## 5-Fluorouracil versus DMSO vehicle in human Hep-G2 cells: polar metabolites (HILIC, negative mode)

Hep-G2 human hepatoblastoma cells were exposed for 2 h to 1 mM 5-fluorouracil or to the DMSO vehicle. 5-Fluorouracil is a pyrimidine analogue that cells convert into fluorinated nucleosides and nucleotides; these inhibit thymidylate synthase and are built into RNA. Polar metabolites were measured by HILIC LC-MS in negative ion mode.

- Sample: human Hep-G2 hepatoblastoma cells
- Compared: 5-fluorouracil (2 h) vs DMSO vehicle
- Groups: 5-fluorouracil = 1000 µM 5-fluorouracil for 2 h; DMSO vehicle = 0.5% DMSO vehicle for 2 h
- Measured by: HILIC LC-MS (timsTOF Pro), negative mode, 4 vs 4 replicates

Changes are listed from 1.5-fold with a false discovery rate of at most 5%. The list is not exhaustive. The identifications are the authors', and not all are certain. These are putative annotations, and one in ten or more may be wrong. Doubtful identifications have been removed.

Of 14 compounds tested, 1 was higher and none lower in “5-fluorouracil” than in “DMSO vehicle”.

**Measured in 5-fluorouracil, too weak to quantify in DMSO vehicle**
- 5-Fluorouridine: 4/4 replicates

5-Fluorouridine, a product of 5-fluorouracil metabolism on the route to its RNA-incorporated form, appears only in treated cells.